Title: Polar metabolites in salt marsh tidal creek surface sediment, Venice lagoon (HILIC positive mode)

Surface sediment from the top 2.5 cm of salt marsh tidal creeks in the Venice lagoon, Italy, was collected from a natural and a restored area. After the pore water was removed by centrifugation, it was extracted with methanol, water and chloroform, and the water-soluble fraction was analysed by hydrophilic interaction liquid chromatography–mass spectrometry in positive ion mode. Compounds were named by matching spectra to libraries of authentic standards. Bulk sediment mixes metabolites from microbes, plants, algae and small animals, held in cells or bound to the sediment particles.

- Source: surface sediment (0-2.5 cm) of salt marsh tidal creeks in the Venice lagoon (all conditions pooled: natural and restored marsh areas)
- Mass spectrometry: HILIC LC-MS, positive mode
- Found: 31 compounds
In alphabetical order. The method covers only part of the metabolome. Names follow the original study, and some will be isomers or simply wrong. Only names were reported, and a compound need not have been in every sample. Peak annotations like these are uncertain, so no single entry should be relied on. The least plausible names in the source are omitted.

- 2-Aminoadipic acid
- 4-Hydroxyproline
- 5'-Methylthioadenosine
- Adenine
- Adenosine
- Alanine
- CAR 2:0
- Carnitine
- Cytidine
- Deoxycytidine
- Deoxyguanosine
- Dimethylglycine
- Ectoine
- GABA
- Glutamic acid
- Glycerophosphocholine
- Guanosine
- Inosine
- Methionine
- Pantothenic acid
- Phenylalanine
- Proline
- Pyroglutamic acid
- Serine
- Sucrose
- Taurine
- Threonine
- Thymidine
- Trehalose
- Uracil
- Valine

Several compounds are compatible solutes that marine microbes and algae accumulate against salt stress: ectoine, dimethylglycine, carnitine, taurine, trehalose and glycerophosphocholine. Amino acids, nucleosides and nucleobases such as adenine, uracil, inosine and guanosine are also common, consistent with turnover of cellular material in the sediment.